## CAR 16:1

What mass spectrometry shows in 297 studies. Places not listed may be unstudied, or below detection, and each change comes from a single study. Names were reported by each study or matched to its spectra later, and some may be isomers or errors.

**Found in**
- blood serum (Mus musculus): 29 studies
- blood serum (Homo sapiens): 21 studies
- feces (Mus musculus): 21 studies
- liver (Mus musculus): 19 studies
- blood plasma (Homo sapiens): 17 studies
- blood plasma (Mus musculus): 9 studies
- feces (Homo sapiens): 8 studies
- heart (Mus musculus): 8 studies
- blood serum (Rattus norvegicus): 7 studies
- brain (Mus musculus): 5 studies
- liver (Rattus norvegicus): 5 studies
- hippocampus (Mus musculus): 4 studies
- colon contents (Mus musculus): 4 studies
- blood plasma (Rattus norvegicus): 4 studies
- cecal contents (Mus musculus): 3 studies
- blood serum (Ovis aries): 3 studies
- blood serum (Sus scrofa): 3 studies
- blood plasma (Sus scrofa): 3 studies
- blood plasma (Bos taurus): 2 studies
- blood serum (Bos taurus): 2 studies
- intestinal contents (Cyprinus carpio): 2 studies
- HCT116 cells (Homo sapiens): 2 studies
- liver (Homo sapiens): 2 studies
- colorectal tumor (Homo sapiens): 2 studies
- skeletal muscle (Homo sapiens): 2 studies
- tear fluid (Homo sapiens): 2 studies
- gastrocnemius muscle (Mus musculus): 2 studies
- heart left ventricle (Mus musculus): 2 studies
- colon (Mus musculus): 2 studies
- skeletal muscle (Mus musculus): 2 studies
- skin (Mus musculus): 2 studies
- blood plasma (Ovis aries): 2 studies
- cecal content (Rattus norvegicus): 2 studies
- feces (Rattus norvegicus): 2 studies
- feces (Sus scrofa): 2 studies
- salivary gland (Aedes aegypti): 1 study
- skin (Anas platyrhynchos): 1 study
- coelomic fluid (Azumapecten farreri): 1 study
- brain (Bombus terrestris): 1 study
- BmN cells (Bombyx mori): 1 study
- jejunum (Bos grunniens): 1 study
- jejunum (Bos grunniens with Escherichia coli): 1 study
- jejunum (Bos grunniens with Escherichia coli with Pediococcus pentosaceus): 1 study
- jejunal contents (Bos taurus): 1 study
- feces (Bos taurus): 1 study
- ovary (Canis lupus familiaris): 1 study
- blood plasma (Canis lupus familiaris): 1 study
- blood plasma (Capra hircus): 1 study
- blood serum (Capra hircus): 1 study
- ovary (Capra hircus): 1 study
- uterus (Capra hircus): 1 study
- antler tip mesenchyme (Cervus nippon): 1 study
- CHO cells (Cricetulus griseus): 1 study
- hindgut (Cyprinus carpio): 1 study
- hindgut (Cyprinus carpio with Aeromonas hydrophila): 1 study
- whole adult (Drosophila melanogaster): 1 study
- whole body (Drosophila melanogaster): 1 study
- epidermis (Epinephelus fuscoguttatus x Epinephelus lanceolatus): 1 study
- hepatopancreas (Eriocheir sinensis): 1 study
- cecal contents (Gallus gallus): 1 study
- cecum (Gallus gallus): 1 study
- jejunal contents (Gallus gallus): 1 study
- liver (Gallus gallus): 1 study
- subcutaneous adipose tissue (Gallus gallus domesticus): 1 study
- blood (Homo sapiens): 1 study
- HONE-1 cells (Homo sapiens): 1 study
- T47D cells (Homo sapiens): 1 study
- NCI-H28 cells (Homo sapiens): 1 study
- aortic valve (Homo sapiens): 1 study
- vagina (Homo sapiens): 1 study
- heart left ventricle (Homo sapiens): 1 study
- endometrial cancer cells (Homo sapiens): 1 study
- diabetic foot ulcer (Homo sapiens with Staphylococcus aureus): 1 study
- colon (Homo sapiens): 1 study
- NCI-H460 cells (Homo sapiens): 1 study
- HEC-1-B cells (Homo sapiens): 1 study
- left atrial appendage (Homo sapiens): 1 study
- synovial fluid (Homo sapiens): 1 study
- platelets (Homo sapiens): 1 study
- N/TERT-1 cells (Homo sapiens): 1 study
- 786-O xenograft tumor (Homo sapiens with Mus musculus): 1 study
- glioma cells (Homo sapiens): 1 study
- kidney (Homo sapiens): 1 study
- vitreous humor (Homo sapiens): 1 study
- cortical organoids (Homo sapiens): 1 study
- podocytes (Homo sapiens): 1 study
- gastric cancer cell lines (Homo sapiens): 1 study
- A2780/DDP cells (Homo sapiens): 1 study
- bronchial epithelial lining fluid (Homo sapiens): 1 study
- dried blood spot (Homo sapiens): 1 study
- urine (Homo sapiens): 1 study
- oropharynx (Homo sapiens): 1 study
- activated T cells (Homo sapiens): 1 study
- esophageal squamous cell carcinoma cells (Homo sapiens): 1 study
- H9 embryonic stem cells (Homo sapiens): 1 study
- colorectum (Homo sapiens): 1 study
- follicular fluid (Homo sapiens): 1 study
- PANC-1 cells (Homo sapiens): 1 study
- SW1990 cells (Homo sapiens): 1 study
- forewing (Lycorma delicatula): 1 study
- anterior insular cortex (Macaca fascicularis): 1 study
- parietal cortex (Macaca fascicularis): 1 study
- primary visual cortex (Macaca fascicularis): 1 study
- colon (Macaca fascicularis): 1 study
- intestinal contents (Micropterus salmoides): 1 study
- bone marrow-derived dendritic cells (Mus musculus): 1 study
- glioblastoma (Mus musculus): 1 study
- chondrocytes (Mus musculus): 1 study
- duodenal contents (Mus musculus): 1 study
- jejunal contents (Mus musculus): 1 study
- ileal contents (Mus musculus): 1 study
- oral squamous cell carcinoma (Mus musculus): 1 study
- femur (Mus musculus): 1 study
- feces (Mus musculus with Rhizopus microsporus): 1 study
- jejunum (Mus musculus): 1 study
- frontal lobe (Mus musculus): 1 study
- skin wound (Mus musculus): 1 study
- feces (Mus musculus with Limosilactobacillus fermentum): 1 study
- C2C12 cells (Mus musculus): 1 study
- intestine (Mus musculus): 1 study
- intestinal contents (Mus musculus): 1 study
- liver tumor (Mus musculus): 1 study
- colorectal tumor (Mus musculus): 1 study
- subcutaneous adipose tissue (Mus musculus): 1 study
- renal proximal tubule cells (Mus musculus): 1 study
- heart ventricle (Mus musculus): 1 study
- lens (Mus musculus): 1 study
- lens fiber cells (Mus musculus): 1 study
- epididymal white adipose tissue (Mus musculus): 1 study
- visceral white adipose tissue (Mus musculus): 1 study
- liver (Mus musculus with Salmonella enterica): 1 study
- brown adipose tissue (Mus musculus): 1 study
- kidney (Mus musculus): 1 study
- bone marrow-derived macrophages (Mus musculus): 1 study
- cerebral cortex (Mus musculus): 1 study
- articular cartilage (Mus musculus): 1 study
- bone marrow monocytes (Mus musculus): 1 study
- longissimus dorsi muscle (Oryctolagus cuniculus): 1 study
- abdominal aorta (Oryctolagus cuniculus): 1 study
- longissimus dorsi muscle (Ovis aries): 1 study
- colon (Rattus norvegicus): 1 study
- esophagus (Rattus norvegicus): 1 study
- kidney (Rattus norvegicus): 1 study
- myocardium (Rattus norvegicus): 1 study
- midgut (Sesamia inferens): 1 study
- biceps femoris muscle (Sus scrofa): 1 study
- endometrium (Sus scrofa): 1 study
- abdominal subcutaneous adipose tissue (Sus scrofa): 1 study
- perivascular adipose tissue (Sus scrofa): 1 study
- bone marrow adipose tissue (Sus scrofa): 1 study
- mesenteric adipose tissue (Sus scrofa): 1 study
- epicardial adipose tissue (Sus scrofa): 1 study
- omental adipose tissue (Sus scrofa): 1 study
- subcutaneous adipose tissue (Sus scrofa): 1 study
- intermuscular adipose tissue (Sus scrofa): 1 study
- mammary adipose tissue (Sus scrofa): 1 study
- pericardial adipose tissue (Sus scrofa): 1 study
- perirenal adipose tissue (Sus scrofa): 1 study
- retroperitoneal adipose tissue (Sus scrofa): 1 study
- spleen-associated adipose tissue (Sus scrofa): 1 study
- heart (Sus scrofa): 1 study
- liver (Sus scrofa): 1 study
- pupa (Telenomus remus): 1 study
- larva (Tenebrio molitor): 1 study
- larva (Thitarodes xiaojinensis): 1 study
- larva (Thitarodes xiaojinensis with Ophiocordyceps sinensis): 1 study
- hindgut (microbial community with Bombus terrestris): 1 study

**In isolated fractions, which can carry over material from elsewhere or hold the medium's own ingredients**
- duodenum, mucus (Camelus bactrianus): 1 study
- jejunum, mucus (Camelus bactrianus): 1 study
- ileum, mucus (Camelus bactrianus): 1 study
- gastric cancer organoids, culture medium (Homo sapiens): 1 study

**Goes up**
- transplant recipients at acute GVHD onset vs healthy sibling donors — human EDTA blood plasma from adults in HLA-identical sibling stem cell transplant pairs — 1.6x (n=26)
- alcohol-induced ONFH stage III/IV vs healthy controls — blood plasma of adult humans — 1.7x (n=13)
- Saccharomyces boulardii vs none, both with acute pancreatitis — blood serum of C57BL/6 mice with cerulein-induced acute pancreatitis — 2.2x (n=6)
- podophyllotoxin (20 mg/kg/day) vs control — serum of Sprague-Dawley rats — 2.3x (n=7)
- LPS (6 h) vs unstimulated — bone marrow-derived macrophages from male C57BL/6 mice, differentiated with L929-conditioned medium — 2x (n=4)
- dark-phase onset (ZT12) vs light-phase onset (ZT0) — interscapular brown adipose tissue of chow-fed male C57BL/6J mice — 3.9x (n=4)
- Faecalibacterium prausnitzii plus Peptostreptococcus stomatis vs no bacterial intervention — colorectal tumours of AOM/DSS-treated female C57BL/6J mice — 5.1x (n=3)
- ECI2 overexpression vs negative control vector — human HCT116 colorectal cancer cells — 2.2x (n=3)
- high-fat diet vs chow, wild type at 4 months — heart ventricle tissue of mice — 4.9x (n=10)
- high-fat diet vs chow, wild type at 10 months — heart ventricle tissue of mice — 3.4x (n=6)
- high-fat diet vs chow, ob/ob at 2 months — heart ventricle tissue of mice — 3.6x (n=10)
- 24 h fasting vs ad libitum feeding — intestinal contents of male C57BL/6J mice — 4x (n=5)
- high-fat diet vs control diet — intestinal contents of largemouth bass (Micropterus salmoides) — 2.6x (n=6)
- ccRCC tumour vs adjacent normal kidney — surgically resected human kidney tissue from clear cell renal cell carcinoma patients — 8.2x (n=11)
- high-fat high-sucrose diet vs chow, both with NaCl water, 12 months old — liver left lateral lobe of male C57BL/6J mice — 5.5x (n=8)
- 2 °C vs 26 °C for 4 h — pupae of the egg parasitoid Telenomus remus dissected from Spodoptera frugiperda host eggs — 1.5x (n=6)
- embryonic day 27 vs embryonic day 21 — skin of female Yulin black duck embryos — 9.8x (n=6)
- high sugar diet (7 days) vs control diet, both refed with glucose — bodies (thorax and abdomen) of adult male Drosophila melanogaster (w1118CS) — 3.1x (n=5)

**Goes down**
- FH-deficient RCC vs no-tumor controls — human blood plasma — 2x (n=10)
- lactating cows vs heifers, both under normal conditions — blood serum of Holstein dairy cattle — 1.8x (n=6)
- IFN-γ priming vs none, both LPS-stimulated — bone marrow-derived macrophages from male C57BL/6 mice, differentiated with L929-conditioned medium — 1.9x (n=4)
- 12 months vs 6 months, vaginally delivered non-allergic infants — feces of human infants at risk of allergy — 7.1x (n=39)
- ETEC challenge vs unchallenged control — jejunum of yak calves — 1.5x (n=8)
- 4 months old vs 2 months old — ovaries of female Jining Gray goats — 1.7x (n=5)
- FACS sorting vs directly pelleted — thioglycollate-elicited peritoneal macrophages of 12-week-old C57BL/6 mice — 1.8x (n=5)
- ACSL1 shRNA knockdown vs control shRNA — adipocytes differentiated in culture from Ovis aries preadipocytes — 2.9x (n=6)
- high-fat diet vs standard diet, wild type — skeletal muscle of adult male C57BL/6J mice — 2.4x (n=5)